## Small molecules in tears of healthy adults, HILIC positive-ion mode

Tear fluid was collected on Schirmer strips during routine tear-production testing in healthy adults without diabetes or dry eye. Metabolites were extracted from the wetted part of each strip and measured by untargeted hydrophilic-interaction LC-MS in positive ion mode. These people served as the control group in a study of dry eye in type 2 diabetes.

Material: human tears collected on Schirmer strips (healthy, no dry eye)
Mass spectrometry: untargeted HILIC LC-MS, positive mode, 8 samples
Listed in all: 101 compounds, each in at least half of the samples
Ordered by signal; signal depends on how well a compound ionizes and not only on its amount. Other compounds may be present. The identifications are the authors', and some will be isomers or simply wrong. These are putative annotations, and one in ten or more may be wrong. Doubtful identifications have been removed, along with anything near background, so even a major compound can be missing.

| rank | name |
| --- | --- |
| 1 | LPC 16:0 |
| 2 | CAR 2:0 |
| 3 | Arginine |
| 4 | Creatinine |
| 5 | Urocanic acid |
| 6 | LPC 18:0 |
| 7 | Creatine |
| 8 | LPE P-16:0 |
| 9 | Carnitine |
| 10 | Adenosine |
| 11 | LPC 18:1 |
| 12 | LPE 18:0 |
| 13 | CAR 5:0 |
| 14 | CAR 3:0 |
| 15 | Phosphocholine |
| 16 | Nicotinamide |
| 17 | Glutamine |
| 18 | Betaine |
| 19 | Proline |
| 20 | Histidine |
| 21 | Ile-Val |
| 22 | LPC 18:2 |
| 23 | Glycerophosphocholine |
| 24 | LPC 17:0 |
| 25 | LPE 18:1 |
| 26 | SM 18:1;O2/24:1 |
| 27 | Glutamic acid |
| 28 | LPC 20:4 |
| 29 | N-Lactoylleucine |
| 30 | Leucine |
| 31 | PC 36:3 |
| 32 | PC 16:0_18:1 |
| 33 | SM 18:1;O2/18:0 |
| 34 | LPC P-16:0 |
| 35 | 3-Hydroxyisovalerylcarnitine |
| 36 | Sphingosine |
| 37 | Ornithine |
| 38 | PE P-18:0/20:4 |
| 39 | SM 34:1;O2 |
| 40 | ADMA |
| 41 | LPC 16:1 |
| 42 | Trimethylamine N-oxide |
| 43 | AMP |
| 44 | Citrulline |
| 45 | CAR 18:0 |
| 46 | Phenylalanine |
| 47 | LPC 14:0 |
| 48 | PE P-18:1_18:1 |
| 49 | Uridine |
| 50 | CAR 16:0 |
| 51 | Inosine |
| 52 | SM 18:1;O2/20:0 |
| 53 | LacCer 18:1;O2/16:0 |
| 54 | N6,N6,N6-Trimethyllysine |
| 55 | N1-Methyl-2-pyridone-5-carboxamide |
| 56 | PC 18:0_20:4 |
| 57 | Threonine |
| 58 | SM 18:1;O2/22:0 |
| 59 | PC 18:1_18:1 |
| 60 | LPC O-18:1 |
| 61 | Ala-Ala |
| 62 | PC 16:0_16:0 |
| 63 | 5'-Methylthioadenosine |
| 64 | Ile-Hyp |
| 65 | Serine |
| 66 | PC O-16:0/18:1 |
| 67 | Lys-Leu |
| 68 | CAR 18:1 |
| 69 | 2-Methylbutyrylglycine |
| 70 | PC 14:0_16:0 |
| 71 | Leu-Trp |
| 72 | PC 16:0_22:6 |
| 73 | HexCer 18:1;O2/16:0 |
| 74 | LPI 18:0 |
| 75 | 1-Methylhistidine |
| 76 | Ile-Leu |
| 77 | Pipecolic acid |
| 78 | Gln-Glu |
| 79 | PE 34:2 |
| 80 | PC P-18:0/20:4 |
| 81 | Aspartic acid |
| 82 | Glutarylcarnitine |
| 83 | CAR 18:2 |
| 84 | Pro-Hyp |
| 85 | Leu-Hyp |
| 86 | N-Acetylarginine |
| 87 | CAR 14:0 |
| 88 | CAR 16:1 |
| 89 | Nicotinic acid |
| 90 | UMP |
| 91 | CAR 10:0 |
| 92 | Phenylacetylglutamine |
| 93 | Lys-Val |
| 94 | 3-Methylglutarylcarnitine |
| 95 | His-Glu |
| 96 | Hyp-Pro |
| 97 | Guanosine |
| 98 | Lys-Asn |
| 99 | Glutathione |
| 100 | LPI 18:1 |
| 101 | NAD+ |

Lysophosphatidylcholines (LPC 16:0 and 18:0), acetylcarnitine, arginine, creatinine and creatine rank highest. Urocanic acid, a histidine breakdown product that is plentiful in skin and sweat, also ranks high. Because Schirmer strips rest against the lower eyelid, some compounds may come from the lid skin as well as from the tears.